TG 20:0_32:3

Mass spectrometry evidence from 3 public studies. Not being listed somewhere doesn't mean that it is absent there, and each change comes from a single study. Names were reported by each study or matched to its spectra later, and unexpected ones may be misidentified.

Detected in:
• blood serum (Homo sapiens)	1 study
• blood plasma (Homo sapiens)	1 study
• breast cancer cell lines (Homo sapiens)	1 study

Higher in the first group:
• acute COVID-19 (at hospital admission) vs healthy controls — EDTA blood plasma of adults — 1.8-fold (n=28)
• 6 months after COVID-19 hospitalization vs healthy controls — EDTA blood plasma of adults — 1.6-fold (n=28)